## CL 16:0_18:1_18:1_18:1

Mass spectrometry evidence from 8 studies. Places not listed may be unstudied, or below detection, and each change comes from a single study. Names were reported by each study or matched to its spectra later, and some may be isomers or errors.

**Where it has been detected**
- cultured cells (Candida albicans) — 1 study
- cultured cells (Escherichia coli) — 1 study
- HepG2 cells (Homo sapiens) — 1 study
- liver (Mus musculus) — 1 study
- cancer-associated adipocytes (Mus musculus) — 1 study
- spleen B cells (Mus musculus) — 1 study
- hepatocytes (Mus musculus) — 1 study
- skeletal muscle satellite cells (Ovis aries) — 1 study